Small molecules in serum of growing Holstein heifers, negative-ion LC-MS

Serum was taken from the tail vein of growing Holstein heifers, about seven months old, on a dairy farm in Shandong, China, in April, when temperature and humidity were comfortable. Small molecules were extracted with cold methanol and profiled by untargeted liquid chromatography–mass spectrometry in negative ion mode. Identities come from spectral library matching.

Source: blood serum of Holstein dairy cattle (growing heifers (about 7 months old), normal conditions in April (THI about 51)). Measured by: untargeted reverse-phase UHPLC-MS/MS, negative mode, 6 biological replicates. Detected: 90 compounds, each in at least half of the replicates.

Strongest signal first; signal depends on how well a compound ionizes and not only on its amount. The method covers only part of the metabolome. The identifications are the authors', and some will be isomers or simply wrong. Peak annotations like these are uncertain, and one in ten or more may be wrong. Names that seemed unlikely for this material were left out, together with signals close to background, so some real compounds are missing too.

- Hippuric acid
- LPC 18:0
- LPC 16:0
- Arachidonic acid
- LPC 18:1
- Glycocholic acid
- LPC 18:2
- Phenylacetylglycine
- LPC 16:1
- Dihomo-gamma-linolenic acid
- Indoxyl sulfate
- Docosapentaenoic acid
- Azelaic acid
- EPA
- Glutamic acid
- Isovalerylglycine
- LPC 17:0
- LPE 18:0
- Docosahexaenoic acid
- FA 17:1
- Adrenic acid
- Cinnamoylglycine
- FA 22:5
- LPE 18:1
- LPE 18:2
- Phenylalanine
- LPC 14:0
- Phenyllactic acid
- LPC 20:3
- FA 20:2
- Palmitic acid
- 4-Hydroxyphenyllactic acid
- LPC 20:4
- LPE 20:4
- Glutamine
- Chenodeoxycholic acid
- LPC 22:5
- Malic acid
- FA 20:1
- Histidine
- Ornithine
- Allantoin
- Benzoic acid
- Pentadecanoic acid
- Citrulline
- Arginine
- Tyrosine
- LPC 20:5
- 3-Hydroxybutyric acid
- Gluconic acid
- Taurine
- PI 16:0_18:2
- 4-Acetamidobutanoic acid
- 5-Hydroxyindoleacetic acid
- LPC 22:6
- Uridine
- Threonine
- Uracil
- Thymidine
- Lauric acid
- PE 16:0_20:4
- N-Acetylneuraminic acid
- PE 18:1_18:2
- 3-Hydroxy-3-methylglutaric acid
- Heptanoic acid
- Aspartic acid
- 2-Hydroxyglutaric acid
- Glutaric acid
- gamma-Glu-Tyr
- 1,5-Anhydroglucitol
- Kynurenic acid
- Homovanillic acid
- Xanthine
- PE O-18:0/20:4
- Caprylic acid
- PE 18:1_20:4
- 4-Pyridoxic acid
- 1-Methylxanthine
- Ala-Leu
- Equol
- Pyridoxal
- Lithocholic acid
- N-Glycolylneuraminic acid
- 2-Oxoadipic acid
- AMP
- Capric acid
- N-Acetylaspartic acid
- 3-Aminoisobutyric acid
- Guanosine
- Cholic acid

Hippuric acid leads the list. It is the glycine conjugate of benzoic acid, which in ruminants comes largely from plant phenolics broken down by microbes, and the related conjugate phenylacetylglycine is also prominent. Much of the rest of the top is saturated and unsaturated lysophosphatidylcholines and long-chain polyunsaturated fatty acids such as arachidonic acid.